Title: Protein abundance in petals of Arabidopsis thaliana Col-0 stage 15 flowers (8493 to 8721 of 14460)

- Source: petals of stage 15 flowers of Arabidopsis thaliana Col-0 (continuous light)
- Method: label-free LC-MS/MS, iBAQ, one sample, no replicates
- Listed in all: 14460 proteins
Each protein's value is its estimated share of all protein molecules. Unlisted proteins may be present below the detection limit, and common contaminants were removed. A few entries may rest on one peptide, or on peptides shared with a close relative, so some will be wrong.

IQD1 (Protein IQ-DOMAIN 1): 4 ppm; TBL41 (Protein trichome birefringence-like 41): 4 ppm; At1g08940 (Phosphoglycerate mutase-like protein AT74H): 4 ppm; At2g27285 (Nuclear speckle splicing regulatory protein 1 N-terminal domain-containing protein): 4 ppm; AT1G28760: 4 ppm; TAF6B (Transcription initiation factor TFIID subunit 6b): 4 ppm; RZ1B (Glycine-rich RNA-binding protein RZ1B): 4 ppm; At2g15730 (Uncharacterized protein At2g15730): 4 ppm; TBL13 (Protein trichome birefringence-like 13): 4 ppm; At4g31250 (Probable LRR receptor-like serine/threonine-protein kinase At4g31250): 4 ppm; AT5G22850: 4 ppm; At3g08760 (ATSIK): 4 ppm; SWEET4 (Bidirectional sugar transporter SWEET4): 4 ppm; At1g01540 (Probable serine/threonine-protein kinase At1g01540): 4 ppm; IMPA9 (Importin subunit alpha-9): 4 ppm; At3g10840 (Alpha/beta-Hydrolases superfamily protein): 4 ppm; At1g30700 (Berberine bridge enzyme-like 8): 4 ppm; KTN80.3 (Katanin p80 WD40 repeat-containing subunit B1 homolog KTN80.3): 4 ppm; TPR16: 4 ppm; CSLD2 (Cellulose synthase-like protein D2): 4 ppm; MED12 (Mediator of RNA polymerase II transcription subunit 12): 4 ppm; At1g11940 (Core-2/I-branching beta-1,6-N-acetylglucosaminyltransferase family protein): 4 ppm; At1g71430 (Uncharacterized protein): 4 ppm; KNAT7 (Homeobox protein knotted-1-like 7): 4 ppm; CRK1 (CDPK-related kinase 1): 4 ppm; UPS2 (Ureide permease 2): 4 ppm; APG3 (Peptide chain release factor APG3, chloroplastic): 4 ppm; GUN4 (Tetrapyrrole-binding protein, chloroplastic): 4 ppm; AT3G09690: 4 ppm; At1g75460 (ATP-dependent protease La (LON) domain protein): 4 ppm.
At5g64970 (Probable mitochondrial adenine nucleotide transporter BTL3): 4 ppm; GLIP6 (GDSL esterase/lipase 6): 4 ppm; At5g13720 (Uncharacterized protein At5g13720): 4 ppm; ARF1 (Auxin response factor 1): 4 ppm; BKI1 (BRI1 kinase inhibitor 1): 4 ppm; AT5G43870: 4 ppm; At3g59110 (non-specific serine/threonine protein kinase): 3.9 ppm; At5g55640 ((thale cress) hypothetical protein): 3.9 ppm; NEK7 (Serine/threonine-protein kinase Nek7): 3.9 ppm; AT3G14900: 3.9 ppm; At3g48440 (Zinc finger CCCH domain-containing protein 43): 3.9 ppm; At3g05170 (Phosphoglycerate mutase-like protein AT74): 3.9 ppm; At1g17410 (Probable nucleoside diphosphate kinase 5): 3.9 ppm; At5g13390 (NEF1): 3.9 ppm; NPF4.6 (Protein NRT1/ PTR FAMILY 4.6): 3.9 ppm; NIP1-1 (Aquaporin NIP1-1): 3.9 ppm; ARF7 (Auxin response factor 7): 3.9 ppm; GC4 (Golgin candidate 4): 3.9 ppm; At5g39880 (Transmembrane protein): 3.9 ppm; At5g62130 (Post-GPI attachment to proteins factor 3): 3.9 ppm; SPX2 (SPX domain-containing protein 2): 3.9 ppm; At2g02680 (Cysteine/Histidine-rich C1 domain family protein): 3.9 ppm; MORF3 (Multiple organellar RNA editing factor 3, mitochondrial): 3.9 ppm; AT3G62860: 3.9 ppm; At2g14825 (UBP-type domain-containing protein): 3.9 ppm; ICME (Isoprenylcysteine alpha-carbonyl methylesterase ICME): 3.9 ppm; DCL (Protein DCL homolog, chloroplastic): 3.9 ppm; At3g27050 (AT3g27050/MOJ10_14): 3.9 ppm; At3g53220 (Thioredoxin-like 3-3): 3.9 ppm; At3g59845 (Zinc-binding dehydrogenase family protein): 3.9 ppm.
TOP1B (DNA topoisomerase 1 beta): 3.9 ppm; AT1G31870: 3.9 ppm; AEE4 (Probable acyl-activating enzyme 4): 3.9 ppm; At4g28760 (Uncharacterized protein At4g28760): 3.9 ppm; YLMG1-1 (YlmG homolog protein 1-1, chloroplastic): 3.9 ppm; AT3G49990: 3.9 ppm; PRMT3 (Probable protein arginine N-methyltransferase 3): 3.9 ppm; At1g26470 (Uncharacterized protein At1g26470): 3.9 ppm; WIP2 (WPP domain-interacting protein 2): 3.9 ppm; ENAP2 (Trihelix transcription factor ENAP2): 3.9 ppm; At3g05940 (At3g05940): 3.9 ppm; SAG101 (Senescence-associated carboxylesterase 101): 3.9 ppm; TRM11: 3.9 ppm; At5g35560 (UDENN domain-containing protein): 3.9 ppm; At4g14096 (F-box/LRR-repeat protein At4g14096): 3.9 ppm; SPL13A: 3.9 ppm; PHO1-H5 (Phosphate transporter PHO1 homolog 5): 3.9 ppm; AUG7 (AUGMIN subunit 7): 3.9 ppm; PDF1 (Protodermal factor 1): 3.9 ppm; DOF5.4 (Dof zinc finger protein DOF5.4): 3.9 ppm; PAT23 (Probable protein S-acyltransferase 23): 3.9 ppm; GCP4 (Gamma-tubulin complex component 4): 3.9 ppm; BZIP61 (Basic leucine zipper 61): 3.9 ppm; STL1 (Probable glycosyltransferase STELLO1): 3.9 ppm; COP10 (Constitutive photomorphogenesis protein 10): 3.9 ppm; NRPD2 (DNA-directed RNA polymerases IV and V subunit 2): 3.9 ppm; At3g13440 (Methyltransferase small domain-containing protein): 3.9 ppm; SBE3 (1,4-alpha-glucan-branching enzyme 3, chloroplastic/amyloplastic): 3.9 ppm; At1g52420 ((thale cress) hypothetical protein): 3.9 ppm; AT5G62030: 3.9 ppm.
At3g14910 (At3g14910): 3.9 ppm; CNGC6 (Probable cyclic nucleotide-gated ion channel 6): 3.9 ppm; At1g30760 (Monolignol oxidoreductase AtBBE-like 13): 3.9 ppm; JOX4 (Jasmonate-induced oxygenase 4): 3.9 ppm; At5g65290 (LMBR1-like membrane protein): 3.9 ppm; MNM1 (Protein METABOLIC NETWORK MODULATOR 1): 3.9 ppm; At2g26810 (Methyltransferase family protein): 3.9 ppm; MLN51 (Protein MLN51 homolog): 3.9 ppm; At4g10330 ((thale cress) hypothetical protein): 3.8 ppm; REF6 (Lysine-specific demethylase REF6): 3.8 ppm; SD25 (G-type lectin S-receptor-like serine/threonine-protein kinase SD2-5): 3.8 ppm; SPHK2 (Sphingosine kinase 2): 3.8 ppm; XI-H (Myosin-14): 3.8 ppm; At4g01650 (Polyketide cyclase / dehydrase and lipid transport protein): 3.8 ppm; At2g20440 (Ypt/Rab-GAP domain of gyp1p superfamily protein): 3.8 ppm; At3g06170 (At3g06170): 3.8 ppm; At5g62210 (Embryo-specific protein 3): 3.8 ppm; At1g77525 (Uncharacterized protein): 3.8 ppm; XRCC1 (DNA-repair protein XRCC1): 3.8 ppm; At3g53950 (Aldehyde oxidase GLOX): 3.8 ppm; At1g70180 (Sterile alpha motif (SAM) domain-containing protein): 3.8 ppm; SIS: 3.8 ppm; SAMC2 (Probable S-adenosylmethionine carrier 2, chloroplastic): 3.8 ppm; At2g32840 (Proline-rich family protein): 3.8 ppm; RPL12A (Large ribosomal subunit protein uL11z): 3.8 ppm; AK2 (Aspartokinase 2, chloroplastic): 3.8 ppm; RNR1 (Ribonucleoside-diphosphate reductase large subunit): 3.8 ppm; LECRK55 (L-type lectin-domain containing receptor kinase V.5): 3.8 ppm; At3g08020 (PHD finger family protein): 3.8 ppm; At1g03050 (Putative clathrin assembly protein At1g03050): 3.8 ppm.
At2g46490 (Uncharacterized protein): 3.8 ppm; AT5G43310: 3.8 ppm; CRK2 (CDPK-related kinase 2): 3.8 ppm; MED28 (Mediator of RNA polymerase II transcription subunit 28): 3.8 ppm; NAS3 (Nicotianamine synthase 3): 3.8 ppm; At5g07590 (WD repeat-containing protein WRAP73): 3.8 ppm; AT3G60540: 3.8 ppm; GFL (109 kDa U5 small nuclear ribonucleoprotein component GFL): 3.8 ppm; FRS9 (Protein FAR1-RELATED SEQUENCE 9): 3.8 ppm; At5g60590 (Threonylcarbamoyl-AMP synthase): 3.8 ppm; SMP1 (Pre-mRNA-splicing factor SLU7-A): 3.8 ppm; ELF3 (Protein EARLY FLOWERING 3): 3.8 ppm; BTAF1 (TATA-binding protein-associated factor BTAF1): 3.8 ppm; At5g27820 ((thale cress) hypothetical protein): 3.8 ppm; At4g38260 ((thale cress) hypothetical protein): 3.8 ppm; At1g13130 (At1g13130): 3.8 ppm; At2g34050 (ATP synthase mitochondrial F1 complex assembly factor 1): 3.8 ppm; At2g25320 (TRAF-like family protein): 3.8 ppm; SCC2 (Sister chromatid cohesion protein SCC2): 3.8 ppm; At1g73350 (Ankyrin repeat protein): 3.8 ppm; At2g03690 (Ubiquinone biosynthesis protein COQ4 homolog, mitochondrial): 3.8 ppm; At1g16000 (GAG1At protein): 3.8 ppm; At5g59540 (1-aminocyclopropane-1-carboxylate oxidase homolog 12): 3.8 ppm; SOL1 (Carboxypeptidase SOL1): 3.8 ppm; MORC6 (Protein MICRORCHIDIA 6): 3.8 ppm; RUS3 (Protein root UVB sensitive 3): 3.8 ppm; At3g10290 (Probable sugar phosphate/phosphate translocator At3g10290): 3.8 ppm; NAC050 (NAC domain containing protein 50): 3.8 ppm; At3g52170 (DNA binding protein): 3.8 ppm; At2g25720 (Uncharacterized protein): 3.8 ppm.
At3g45900 (At3g45900): 3.8 ppm; At1g13000 (Transmembrane protein, putative (DUF707)): 3.8 ppm; At3g29070 (Transmembrane emp24 domain-containing protein p24delta11): 3.8 ppm; At3g09860 (Uncharacterized protein): 3.8 ppm; BIOF (8-amino-7-oxononanoate synthase): 3.8 ppm; UBP7 (Ubiquitin carboxyl-terminal hydrolase 7): 3.8 ppm; At4g29530 (Thiamine phosphate phosphatase-like protein): 3.8 ppm; MED15A (Mediator of RNA polymerase II transcription subunit 15a): 3.8 ppm; TAF2 (Transcription initiation factor TFIID subunit 2): 3.7 ppm; At1g62370 (F2401.10): 3.7 ppm; At1g06030 (Probable fructokinase-2): 3.7 ppm; HUB1 (E3 ubiquitin-protein ligase BRE1-like 1): 3.7 ppm; IP5P13 (Type I inositol polyphosphate 5-phosphatase 13): 3.7 ppm; GID1A (Gibberellin receptor GID1A): 3.7 ppm; KLCR3 (Protein KINESIN LIGHT CHAIN-RELATED 3): 3.7 ppm; BAC2 (Mitochondrial arginine transporter BAC2): 3.7 ppm; AT4G17420: 3.7 ppm; ATOBGM (Probable GTP-binding protein OBGM, mitochondrial): 3.7 ppm; At4g04670 (tRNA wybutosine-synthesizing protein 2/3/4): 3.7 ppm; At4g08690 ((thale cress) hypothetical protein): 3.7 ppm; At3g04820 (Pseudouridine synthase family protein): 3.7 ppm; At5g49945 (Uncharacterized protein At5g49945): 3.7 ppm; At1g44800 (WAT1-related protein At1g44800): 3.7 ppm; At3g17380 (TRAF-like family protein): 3.7 ppm; At2g45250 (Uncharacterized protein At2g45250): 3.7 ppm; CIPK4 (CBL-interacting serine/threonine-protein kinase 4): 3.7 ppm; At4g13730 (Ypt/Rab-GAP domain of gyp1p superfamily protein): 3.7 ppm; DHNAT2 (1,4-dihydroxy-2-naphthoyl-CoA thioesterase 2): 3.7 ppm; BAM7 (Beta-amylase 7): 3.7 ppm; SKOR (Potassium channel SKOR): 3.7 ppm.
At3g25580 (Thioredoxin domain-containing protein): 3.7 ppm; PTST2 (Protein PTST homolog 2, chloroplastic): 3.7 ppm; At1g10410 ((thale cress) hypothetical protein): 3.7 ppm; CXE3 (Probable carboxylesterase 3): 3.7 ppm; AT4G35700: 3.7 ppm; GNAT5 (GCN5-related N-acetyltransferase 5, chloroplastic): 3.7 ppm; At2g37990 (Ribosome biogenesis regulatory protein homolog): 3.7 ppm; RH1 (DEAD-box ATP-dependent RNA helicase 1): 3.7 ppm; SSL6 (Protein STRICTOSIDINE SYNTHASE-LIKE 6): 3.7 ppm; OBE4 (Protein OBERON 4): 3.7 ppm; At4g16670 (Uncharacterized protein At4g16670): 3.7 ppm; At5g45510 (Probable disease resistance protein At5g45510): 3.7 ppm; At2g26110 (Uncharacterized protein At2g26110): 3.7 ppm; At1g16270 (Putative Ser/Thr protein kinase): 3.7 ppm; NTMC2TYPE5.2: 3.7 ppm; DPB3-1 (DNA polymerase II subunit B3-1): 3.7 ppm; ATRPC14: 3.7 ppm; At4g21720 ((thale cress) hypothetical protein): 3.7 ppm; At3g26510 (Octicosapeptide/Phox/Bem1p family protein): 3.7 ppm; DTX37 (Protein DETOXIFICATION 37): 3.7 ppm; PME25 (Probable pectinesterase/pectinesterase inhibitor 25): 3.7 ppm; KIN14U (Kinesin-like protein KIN-14U): 3.7 ppm; AT1G18680: 3.7 ppm; ABCG19 (ABC transporter G family member 19): 3.7 ppm; CID8 (Polyadenylate-binding protein-interacting protein 8): 3.7 ppm; At3g62970 (Zinc finger (C3HC4-type RING finger) family protein): 3.7 ppm; FH14 (Formin-like protein 14): 3.7 ppm; TIR1 (Protein TRANSPORT INHIBITOR RESPONSE 1): 3.7 ppm; PHL3 (Protein PHR1-LIKE 3): 3.7 ppm; At4g16045 (TRAF-like superfamily protein): 3.7 ppm.
RPK2 (LRR receptor-like serine/threonine-protein kinase RPK2): 3.7 ppm; AT2G34510: 3.7 ppm; At3g42950 (Polygalacturonase): 3.7 ppm; PBL1 (Probable serine/threonine-protein kinase PBL1): 3.7 ppm; TBR (Protein trichome birefringence): 3.7 ppm; CSA1 (Disease resistance-like protein CSA1): 3.7 ppm; At1g06050 (Protein ENHANCED DISEASE RESISTANCE 2 C-terminal domain-containing protein): 3.7 ppm; VCC (Protein VASCULATURE COMPLEXITY AND CONNECTIVITY): 3.7 ppm; CYP705A22 (Cytochrome P450 705A22): 3.7 ppm; UVH1 (DNA repair endonuclease UVH1): 3.7 ppm; At1g47280 (At1g47280): 3.7 ppm; At1g27200 (Glycosyltransferase family 92 protein At1g27200): 3.7 ppm; PERK13 (Proline-rich receptor-like protein kinase PERK13): 3.7 ppm; At3g54350 ((thale cress) hypothetical protein): 3.7 ppm; PAP28 (Probable inactive purple acid phosphatase 28): 3.6 ppm; PRMT16 (Protein arginine N-methyltransferase 1.6): 3.6 ppm; NHX6 (Sodium/hydrogen exchanger 6): 3.6 ppm; At4g13110 (Uncharacterized protein At4g13110): 3.6 ppm; At2g02730 ((thale cress) hypothetical protein): 3.6 ppm.